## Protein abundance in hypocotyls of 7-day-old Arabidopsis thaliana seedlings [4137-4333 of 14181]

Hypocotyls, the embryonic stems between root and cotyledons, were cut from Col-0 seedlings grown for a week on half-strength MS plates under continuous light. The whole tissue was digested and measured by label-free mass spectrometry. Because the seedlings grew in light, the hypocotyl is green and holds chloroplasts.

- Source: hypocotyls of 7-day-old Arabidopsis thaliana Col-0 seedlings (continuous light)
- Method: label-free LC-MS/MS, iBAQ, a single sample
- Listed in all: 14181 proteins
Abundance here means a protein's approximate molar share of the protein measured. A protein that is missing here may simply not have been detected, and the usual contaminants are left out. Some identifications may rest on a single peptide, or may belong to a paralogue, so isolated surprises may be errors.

rank	gene	protein_name	amount (ppm)
4137	UGT79B2	UDP-glycosyltransferase 79B2	23
4138	At5g15870	glucan endo-1,3-beta-D-glucosidase	23
4139	SPT16	FACT complex subunit SPT16	23
4140	At1g63610	Uncharacterized protein	23
4141	RABE1D	Ras-related protein RABE1d	22
4142	MOCS3	Adenylyltransferase and sulfurtransferase MOCS3	22
4143	PFD4	Prefoldin subunit 4	22
4144	LON2	Lon protease homolog 2, peroxisomal	22
4145	At2g31725	(thale cress) hypothetical protein	22
4146	PPCS1	Phosphopantothenate--cysteine ligase 1	22
4147	At4g34412	At4g34412	22
4148	At4g37310	Cytochrome P450 like protein	22
4149	At1g74640	Alpha/beta-Hydrolases superfamily protein	22
4150	MTP1	Metal tolerance protein 1	22
4151	PABN2	Polyadenylate-binding protein 2	22
4152	CEL1	Endoglucanase 8	22
4153	BHLH80	Transcription factor bHLH80	22
4154	At3g32930	6,7-dimethyl-8-ribityllumazine synthase	22
4155	At2g16930	50S ribosomal protein L27	22
4156	AT5G16280		22
4157	RPL3B	Large ribosomal subunit protein uL3m	22
4158	SRK2D	Serine/threonine-protein kinase SRK2D	22
4159	At5g38020	At5g38020	22
4160	At2g30170	Probable protein phosphatase 2C 26	22
4161	At1g10310	NADPH-dependent pterin aldehyde reductase	22
4162	CPK32	Calcium-dependent protein kinase 32	22
4163	At2g43180	Phosphoenolpyruvate carboxylase family protein	22
4164	At3g07640	(thale cress) hypothetical protein	22
4165	RH5	DEAD-box ATP-dependent RNA helicase 5	22
4166	OFUT15	O-fucosyltransferase 15	22
4167	AKR4C11	Aldo-keto reductase family 4 member C11	22
4168	At5g61820	Stress up-regulated Nod 19 protein	22
4169	PEL1	Protein PELOTA 1	22
4170	VAD1	Protein VASCULAR ASSOCIATED DEATH 1, chloroplastic	22
4171	FHIT	Bifunctional bis(5'-adenosyl)-triphosphatase/adenylylsulfatase FHIT	22
4172	At5g14240	Uncharacterized protein At5g14240	22
4173	At3g44380	Water stress and hypersensitive response domain-containing protein	22
4174	RABA1D	Ras-related protein RABA1d	22
4175	At3g22290	Endoplasmic reticulum vesicle transporter protein	22
4176	At1g60730	Probable aldo-keto reductase 5	22
4177	SGPP	Haloacid dehalogenase-like hydrolase domain-containing protein Sgpp	22
4178	At2g39805	Protein YIP	22
4179	CKS1	Cyclin-dependent kinases regulatory subunit 1	22
4180	At3g13410	2-C-methyl-D-erythritol 4-phosphate cytidylyltransferase	22
4181	At5g20970	HSP20-like chaperones superfamily protein	22
4182	UGT71D1	UDP-glycosyltransferase 71D1	22
4183	MES16	pFDCC methylesterase MES16	22
4184	DBR1	Lariat debranching enzyme	22
4185	IRX12	Laccase-4	22
4186	DHNAT1	1,4-dihydroxy-2-naphthoyl-CoA thioesterase 1	22
4187	At3g21540	Putative WD-repeat protein	22
4188	RPS11B	Small ribosomal subunit protein uS17y	22
4189	NUDT15	Nudix hydrolase 15, mitochondrial	22
4190	At2g21385	Uncharacterized protein	22
4191	emb1303		22
4192	PTAC6	PLASTID TRANSCRIPTIONALLY ACTIVE protein 6, chloroplastic	22
4193	RABC2A	Ras-related protein RABC2a	22
4194	At5g13560	At5g13560	22
4195	At1g72880	AT1G72880 protein	22
4196	At1g04290	(thale cress) hypothetical protein	22
4197	At3g13800	At3g13800	22
4198	At1g68220	Aerobic coproporphyrinogen-III oxidase (DUF1218)	22
4199	LAP3	Leucine aminopeptidase 3, chloroplastic	22
4200	At1g66530	Arginine--tRNA ligase, cytoplasmic	22
4201	SEC23A	Protein transport protein SEC23 A	22
4202	At1g04970	Putative BPI/LBP family protein At1g04970	22
4203	At1g18660	(thale cress) hypothetical protein	22
4204	CDS5	Phosphatidate cytidylyltransferase 5, chloroplastic	22
4205	BOLA1	Protein BOLA1, chloroplastic	22
4206	AT2G40316		22
4207	RPN9A	26S proteasome non-ATPase regulatory subunit 13 homolog A	22
4208	MSRA5	Peptide methionine sulfoxide reductase A5	22
4209	LCKB2	Sphingoid long-chain bases kinase 2, mitochondrial	22
4210	SAMC1	S-adenosylmethionine carrier 1, chloroplastic/mitochondrial	22
4211	ELI5	Phenylacetaldehyde synthase	22
4212	At4g23470	PLAC8 family protein	22
4213	At1g03030	(thale cress) hypothetical protein	22
4214	At4g28480	DNAJ heat shock family protein	22
4215	At4g23500	Pectin lyase-like superfamily protein	22
4216	At4g26480	KH domain-containing protein At4g26480	22
4217	C/VIF1	Cell wall / vacuolar inhibitor of fructosidase 1	22
4218	SF1	Splicing factor-like protein 1	22
4219	HDA5	Histone deacetylase 5	22
4220	At3g04650	AT3g04650/F7O18_13	22
4221	At3g07140	GPI transamidase component Gpi16 subunit family protein	22
4222	NDB1	External alternative NAD(P)H-ubiquinone oxidoreductase B1, mitochondrial	22
4223	CALS10	Callose synthase 10	22
4224	PVA41	Vesicle-associated protein 4-1	22
4225	KOC1	Protein KINASE OF THE OUTER CHLOROPLAST MEMBRANE 1	22
4226	At3g19508	LYR motif-containing protein At3g19508	22
4227	RPS9M	Small ribosomal subunit protein uS9m	22
4228	RPS10	Small ribosomal subunit protein uS10m	22
4229	PXG5	Probable peroxygenase 5	22
4230	TEB	Protein TEEBE	22
4231	At5g66090	Cell wall integrity/stress response component	22
4232	PARP3	Protein ADP-ribosyltransferase PARP3	22
4233	UGT73B2	UDP-glucosyl transferase 73B2	22
4234	AT1G36390		22
4235	ATHB-9	Homeobox-leucine zipper protein ATHB-9	22
4236	At3g22520	DUF7081 domain-containing protein	22
4237	CYP76C1	Cytochrome P450 76C1	21
4238	At2g46140	Desiccation-related protein At2g46140	21
4239	SDR3a	Short-chain dehydrogenase reductase 3a	21
4240	FZL	Probable transmembrane GTPase FZO-like, chloroplastic	21
4241	PEX11C	Peroxisomal membrane protein 11C	21
4242	CPK10	Calcium-dependent protein kinase 10	21
4243	STO9	Cytosolic sulfotransferase 9	21
4244	IBR5	Protein-tyrosine-phosphatase IBR5	21
4245	NRPB1	DNA-directed RNA polymerase II subunit RPB1	21
4246	TGD3	Protein TRIGALACTOSYLDIACYLGLYCEROL 3, chloroplastic	21
4247	At3g62560	small monomeric GTPase	21
4248	At1g05150	Uncharacterized TPR repeat-containing protein At1g05150	21
4249	LRK10L-2.6	Protein SUPPRESSOR OF NPR1-1 CONSTITUTIVE 4	21
4250	LAX3	Auxin transporter-like protein 3	21
4251	SCD1	DENN domain and WD repeat-containing protein SCD1	21
4252	ABH1	Nuclear cap-binding protein subunit 1	21
4253	MIRO2	Mitochondrial Rho GTPase 2	21
4254	SQD2	Sulfoquinovosyl transferase SQD2	21
4255	At1g59600	ZCW7	21
4256	GRV2	DnaJ homolog subfamily C GRV2	21
4257	TET6	Tetraspanin-6	21
4258	ZEU1	Thymidylate kinase	21
4259	At1g50570	At1g50570	21
4260	OXA1L	Mitochondrial inner membrane protein OXA1-like	21
4261	At5g17010	D-xylose-proton symporter-like 2	21
4262	UBP3	Ubiquitin carboxyl-terminal hydrolase 3	21
4263	ITPK4	Inositol 1,3,4-trisphosphate 5/6-kinase 4	21
4264	PUMP5	Mitochondrial uncoupling protein 5	21
4265	At3g25545	AT3g25550/MWL2_17	21
4266	TPR1		21
4267	CLPF	Clp protease adapter protein ClpF, chloroplastic	21
4268	At5g54062	Egg cell-secreted-like protein	21
4269	At4g20150	Excitatory amino acid transporter	21
4270	IMP1B	Mitochondrial ATP-independent inner membrane protease subunit 2	21
4271	TPR4	Topless-related protein 4	21
4272	C50	Chaperone protein dnaJ 50	21
4273	EGY1	Probable zinc metalloprotease EGY1, chloroplastic	21
4274	YSL6	Probable metal-nicotianamine transporter YSL6	21
4275	SRF6	Protein STRUBBELIG-RECEPTOR FAMILY 6	21
4276	PURU1	Formyltetrahydrofolate deformylase 1, mitochondrial	21
4277	At1g72960	Protein ROOT HAIR DEFECTIVE 3 homolog 1	21
4278	At1g66180	Peptidase A1 domain-containing protein	21
4279	At5g18920	CHCH domain-containing protein	21
4280	CER26	Protein ECERIFERUM 26	21
4281	At4g24730	Manganese-dependent ADP-ribose/CDP-alcohol diphosphatase	21
4282	PP16-1	16 kDa phloem protein 1	21
4283	LRX2	Leucine-rich repeat extensin-like protein 2	21
4284	MEX1	Maltose excess protein 1, chloroplastic	21
4285	PCO3	Plant cysteine oxidase 3	21
4286	PRA1F3	PRA1 family protein F3	21
4287	At1g42480	TLR4 regulator/MIR-interacting MSAP protein	21
4288	At1g22440	Alcohol dehydrogenase-like 2	21
4289	PPC6-1	Probable protein phosphatase 2C 33	21
4290	FACE1	CAAX prenyl protease 1 homolog	21
4291	LIP5	Protein HOMOLOG OF MAMMALIAN LYST-INTERACTING PROTEIN 5	21
4292	LARP1A	La-related protein 1A	21
4293	At4g05150	Uncharacterized protein AT4g05150	21
4294	GRF5	14-3-3-like protein GF14 upsilon	21
4295	SAG21	Protein SENESCENCE-ASSOCIATED GENE 21, mitochondrial	21
4296	At5g40190	RNA ligase/cyclic nucleotide phosphodiesterase family protein	21
4297	At5g38840	FHA domain-containing protein	21
4298	AHL29	AT-hook motif nuclear-localized protein 29	21
4299	XRN3	5'-3' exoribonuclease 3	21
4300	STA1	Protein STABILIZED1	21
4301	SPK1	Guanine nucleotide exchange factor SPIKE 1	21
4302	RMD5	Protein RMD5 homolog	21
4303	REIL1	Cytoplasmic 60S subunit biogenesis factor REI1 homolog 1	21
4304	SDHAF2	Succinate dehydrogenase assembly factor 2, mitochondrial	21
4305	PSA3	Photosystem I assembly factor PSA3, chloroplastic	21
4306	At4g39820	Uncharacterized protein At4g39820	21
4307	WDR12	Ribosome biogenesis protein WDR12 homolog	21
4308	CSN6B	COP9 signalosome complex subunit 6b	21
4309	At4g31490	Coatomer subunit beta-2	21
4310	UBP24	Ubiquitin carboxyl-terminal hydrolase 24	21
4311	At2g20920	(thale cress) hypothetical protein	21
4312	AT5G58740		21
4313	At4g38890	tRNA-dihydrouridine(47) synthase [NAD(P)(+)]-like	21
4314	At4g21020	Late embryogenesis abundant protein (LEA) family protein	21
4315	RRP41L	Exosome complex component RRP41-like	21
4316	At1g29530	At1g29530	21
4317	EDS1	Protein EDS1	21
4318	At1g72480	Uncharacterized protein At1g72480	21
4319	PEX5	Peroxisome biogenesis protein 5	21
4320	HMGCL	Hydroxymethylglutaryl-CoA lyase, mitochondrial	21
4321	GGAT2	Glutamate--glyoxylate aminotransferase 2	21
4322	GIP1	GBF-interacting protein 1	21
4323	At5g06360	Ribosome biogenesis protein NSA2 homolog	21
4324	RBOHD	Respiratory burst oxidase homolog protein D	21
4325	RABA5C	Ras-related protein RABA5c	21
4326	UGT76C1	UDP-glycosyltransferase 76C1	21
4327	NPF8.1	Protein NRT1/ PTR FAMILY 8.1	21
4328	LIS	U4/U6 small nuclear ribonucleoprotein PRP4-like protein	21
4329	At5g03905	Iron-sulfur assembly protein IscA-like 2, mitochondrial	21
4330	At1g03210	Uncharacterized protein	20
4331	RKL1	Probable inactive receptor kinase At1g48480	20
4332	SHL	Chromatin remodeling protein SHL	20
4333	At3g16760	At3g16760	20